Phosphatidylethanolamines and phosphatidylinositols in serum of people with asymptomatic COVID-19 (negative-mode lipidomics)

Serum was taken from adults with SARS-CoV-2 infection who had no fever or respiratory symptoms. Patients with major comorbidities such as hypertension, diabetes, chronic lung, kidney or liver disease, or cancer had been excluded. Lipids were extracted and measured by untargeted reversed-phase LC-MS in negative ion mode, which mainly detects anionic and ethanolamine-containing phospholipids.

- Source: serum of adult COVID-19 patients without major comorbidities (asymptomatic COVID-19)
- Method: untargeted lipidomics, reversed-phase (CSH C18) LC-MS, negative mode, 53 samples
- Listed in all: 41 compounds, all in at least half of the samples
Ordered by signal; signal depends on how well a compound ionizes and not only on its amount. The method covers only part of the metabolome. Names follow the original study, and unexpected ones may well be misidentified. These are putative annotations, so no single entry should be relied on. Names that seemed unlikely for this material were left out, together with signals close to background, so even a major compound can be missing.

| rank | molecule |
| --- | --- |
| 1 | PI 18:0_20:4 |
| 2 | PE 18:0_18:2 |
| 3 | PE 18:0_20:4 |
| 4 | PE P-16:0_20:4 |
| 5 | PE P-18:1_20:4 |
| 6 | PE P-16:0_22:6 |
| 7 | PI 18:0_20:3 |
| 8 | PE 16:0_22:6 |
| 9 | PE 16:0_18:2 |
| 10 | PE 16:0_20:4 |
| 11 | PI 18:0_18:1 |
| 12 | PI 16:0_18:1 |
| 13 | PE 18:0_18:1 |
| 14 | PI 16:0_20:3 |
| 15 | PE 18:0_22:6 |
| 16 | PE 18:1_18:2 |
| 17 | PE P-18:1_22:6 |
| 18 | PE O-18:0_22:6 |
| 19 | PE O-18:0/20:4 |
| 20 | PE 18:2_18:2 |
| 21 | PE 18:1_20:4 |
| 22 | PE O-16:0_20:4 |
| 23 | PE 16:0_18:1 |
| 24 | PE 18:0_20:3 |
| 25 | PE P-16:0/18:1 |
| 26 | PE O-16:0_22:5 |
| 27 | PE O-16:0_22:6 |
| 28 | PE 18:0_22:5 |
| 29 | PE 16:0_20:3 |
| 30 | PE 18:0_20:5 |
| 31 | PE 18:0_22:4 |
| 32 | PE 18:1_22:6 |
| 33 | LPI 18:0 |
| 34 | PE O-18:0_18:2 |
| 35 | LPI 20:4 |
| 36 | PE O-16:0_18:1 |
| 37 | LPI 18:2 |
| 38 | PE O-16:0_18:2 |
| 39 | LPI 18:1 |
| 40 | PE 16:0_20:5 |
| 41 | LPI 16:0 |

Phosphatidylethanolamines, phosphatidylinositols and lysophosphatidylinositols make up the list, classes that ionize well in negative mode. Arachidonate (20:4) and docosahexaenoate (22:6) chains are common, paired mostly with stearate or palmitate, and several ether-linked and plasmalogen PE species are present.